Cholesterol and cardiolipin measured in CHO DG44 parental cells

DG44 is a Chinese hamster ovary line lacking dihydrofolate reductase. It therefore cannot make nucleotide precursors and glycine on its own, and the culture medium was supplemented with hypoxanthine, thymidine, glycine and folic acid, alongside 8 mM glutamine. Cells were grown in suspension and lipid extracts were analysed for cholesterol and cardiolipins by reversed-phase LC-MS.

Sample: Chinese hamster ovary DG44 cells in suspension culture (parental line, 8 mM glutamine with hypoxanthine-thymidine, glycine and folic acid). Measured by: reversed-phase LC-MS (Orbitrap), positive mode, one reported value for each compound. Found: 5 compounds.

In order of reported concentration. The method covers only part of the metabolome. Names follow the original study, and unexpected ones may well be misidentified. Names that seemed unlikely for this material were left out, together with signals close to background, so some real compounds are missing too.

Cholesterol; CL 70:4; CL 72:4; CL 68:4; CL 68:3.

Only two lipid classes are covered here, cholesterol and the mitochondrial phospholipid cardiolipin. The cardiolipins detected span 68 to 72 total carbons with three or four double bonds.